## 4-O-Methyl-myo-inositol

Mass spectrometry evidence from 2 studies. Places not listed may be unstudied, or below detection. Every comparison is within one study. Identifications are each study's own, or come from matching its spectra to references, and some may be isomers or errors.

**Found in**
• shoot (Lotus japonicus) | 2 studies
• shoot (Lotus burttii) | 1 study
• shoot (Lotus corniculatus) | 1 study
• shoot (Lotus creticus) | 1 study
• shoot (Lotus filicaulis) | 1 study
• shoot (Lotus tenuis) | 1 study
• shoot (Lotus uliginosus) | 1 study

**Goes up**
• shoots of Lotus burttii B303 plants; NaCl up to 150 mM vs no added salt: 1.9-fold (n=6)
• shoots of Lotus corniculatus var. San Gabriel plants; NaCl up to 150 mM vs no added salt: 4.5-fold (n=6)
• shoots of Lotus filicaulis plants; NaCl up to 150 mM vs no added salt: 2.5-fold (n=6)
• shoots of Lotus japonicus Gifu B129 plants; NaCl up to 150 mM vs no added salt: 3.9-fold (n=6); this study has 3 more such comparisons
• shoots of Lotus japonicus Gifu B-129 plants; gradual NaCl stress up to 150 mM vs control: 3.3-fold (n=6)
• shoots of Lotus japonicus MG-20 plants; gradual NaCl stress up to 150 mM vs control: 6.3-fold (n=6)
• shoots of Lotus tenuis var. La Esmeralda plants; gradual NaCl stress up to 150 mM vs control: 2.2-fold (n=6)
• shoots of Lotus uliginosus var. LE G27 plants; gradual NaCl stress up to 150 mM vs control: 3.4-fold (n=6)
• shoots of Lotus burttii B303 plants; gradual NaCl up to 150 mM vs no added salt: 2.2-fold (n=6)
• shoots of Lotus corniculatus var. San Gabriel plants; gradual NaCl up to 150 mM vs no added salt: 3.8-fold (n=6)
• shoots of Lotus filicaulis plants; gradual NaCl up to 150 mM vs no added salt: 3.4-fold (n=6)
• shoots of Lotus japonicus Gifu B129 plants; gradual NaCl up to 150 mM vs no added salt: 3-fold (n=6); this study has 3 more such comparisons
• shoots of 28-day-old soil-grown Lotus japonicus Gifu plants; stepwise NaCl to 50 mM vs no salt: 3-fold (n=7)
• shoots of 28-day-old soil-grown Lotus japonicus Gifu plants; stepwise NaCl to 100 mM vs no salt: 4.8-fold (n=7)
• shoots of 28-day-old soil-grown Lotus japonicus Gifu plants; stepwise NaCl to 150 mM vs no salt: 6.1-fold (n=7)
• shoots of 28-day-old soil-grown Lotus japonicus Gifu plants; 25 mM NaCl from germination vs no salt: 2.2-fold (n=6); this study has 2 more such comparisons
• shoots of 28-day-old soil-grown Lotus japonicus Gifu plants; gradual acclimation to 50 mM NaCl vs no salt: 2.8-fold (n=7)
• shoots of 28-day-old soil-grown Lotus japonicus Gifu plants; gradual acclimation to 100 mM NaCl vs no salt: 3.4-fold (n=7)
• shoots of 28-day-old soil-grown Lotus japonicus Gifu plants; gradual acclimation to 150 mM NaCl vs no salt: 3.3-fold (n=7)
• shoots of 28-day-old soil-grown Lotus japonicus Gifu plants; 25 mM NaCl from germination vs no salt: 1.5-fold (n=6); this study has 2 more such comparisons